# Tetracycline exposure and culture supernatant metabolites of sludge-derived bacterial consortia (positive-mode LC-MS)

Consortia of one to three bacterial strains were incubated for 4 h in minimal medium with or without 10 mg/L tetracycline. The strains were isolated from activated sludge acclimated to tetracycline antibiotics and include Comamonas, Providencia and Brevundimonas species. Tetracycline blocks bacterial protein synthesis by binding the 30S ribosomal subunit. In solution it can convert to its 4-epimer and to anhydrotetracycline. Supernatants were compared by untargeted LC-MS.

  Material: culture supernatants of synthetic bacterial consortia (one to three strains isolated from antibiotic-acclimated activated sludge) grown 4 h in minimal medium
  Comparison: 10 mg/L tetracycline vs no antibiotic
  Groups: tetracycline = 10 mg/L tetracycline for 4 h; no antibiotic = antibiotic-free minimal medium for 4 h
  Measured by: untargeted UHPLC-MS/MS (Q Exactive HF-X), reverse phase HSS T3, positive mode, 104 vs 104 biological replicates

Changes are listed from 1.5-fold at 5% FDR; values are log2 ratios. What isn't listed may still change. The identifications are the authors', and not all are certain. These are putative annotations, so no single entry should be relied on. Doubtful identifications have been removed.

Of 55 compounds compared, 1 was higher and 2 lower in “tetracycline” than in “no antibiotic”.

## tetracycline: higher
Riboflavin: +2.7, 58/62 agree, q=2e-18.

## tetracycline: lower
Proline: -1.1, 99/104 agree, q=1e-30; Indole-3-carboxaldehyde: -0.7, 89/100 agree, q=2e-16.

Riboflavin is higher in supernatants from tetracycline-exposed cultures, while proline and indole-3-carboxaldehyde are lower. Both groups pool the same range of strain combinations, so these are average shifts across consortia rather than the response of one organism.